## TG 15:0_16:1_18:1

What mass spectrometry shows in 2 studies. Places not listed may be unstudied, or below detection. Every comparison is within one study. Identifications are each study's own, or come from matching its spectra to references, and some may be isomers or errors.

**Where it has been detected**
tear fluid (Homo sapiens)	1 study
heart (Mus musculus)	1 study

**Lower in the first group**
human tear fluid collected on Schirmer strips; dry eye disease vs healthy: 2.2-fold (n=3)